# Polar metabolites identified in whole Calanus copepodites (C. helgolandicus and C. finmarchicus)

Wild-caught stage V copepodites of two co-occurring Calanus species were sampled in groups of five. Some were frozen at the start, and the rest after five days without food at 8 or 10 °C under ambient or raised seawater CO2. The methanol–water (polar) fraction of whole animals was analysed by direct-infusion high-resolution mass spectrometry in positive ion mode, and the names below are those annotated across all samples together.

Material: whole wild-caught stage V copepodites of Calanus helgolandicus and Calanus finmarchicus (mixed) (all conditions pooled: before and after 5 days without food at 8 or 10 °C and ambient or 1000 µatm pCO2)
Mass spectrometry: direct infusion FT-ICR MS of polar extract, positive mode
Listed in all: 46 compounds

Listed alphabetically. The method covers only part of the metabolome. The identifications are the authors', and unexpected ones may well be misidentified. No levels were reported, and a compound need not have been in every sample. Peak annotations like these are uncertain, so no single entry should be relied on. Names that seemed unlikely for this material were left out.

Acetylcholine
Adenosine
ADP
Ala-Lys
Alanine or Sarcosine
AMP
Arginine
Asparagine
Aspartic acid
Carnitine
CDP-choline
Choline
Citric acid or Isocitric acid
Cytidine
Deoxypentose
Dimethylglycine
Glutamic acid
Glutamine
Glutathione
Gly-Leu
Glycerophosphoethanolamine
Glycerophosphoric acid
His-Leu
Histidine
IMP
Inosine
Leu-Leu
Leucine
Lysine
Malic acid
Methionine
N6,N6,N6-Trimethyllysine
N6-Methyllysine
Phenylalanine
Phosphate
Phosphoarginine
Proline
S-Adenosylmethionine
Stachydrine
Taurine
Threonine
Trimethylamine N-oxide
Tryptophan
Tyrosine
Uridine
Valine or Betaine

Phosphoarginine, the phosphagen that crustaceans and many other invertebrates use in place of creatine phosphate, is among the annotations. So are several osmolytes typical of marine animals: taurine, trimethylamine N-oxide, glycine betaine or valine, dimethylglycine and stachydrine. Some names cover isomers that share a mass and cannot be told apart by direct infusion, such as alanine or sarcosine, and citrate or isocitrate.